PE O-38:3

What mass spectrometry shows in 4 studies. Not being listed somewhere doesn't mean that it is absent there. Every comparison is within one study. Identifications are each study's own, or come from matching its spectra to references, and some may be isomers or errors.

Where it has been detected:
* young adult (Caenorhabditis elegans)	1 study
* esophageal squamous cell carcinoma cells (Homo sapiens)	1 study
* inner ear (Mus musculus)	1 study

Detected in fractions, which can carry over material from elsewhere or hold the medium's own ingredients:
* BV-2 cells, culture medium (Mus musculus)	1 study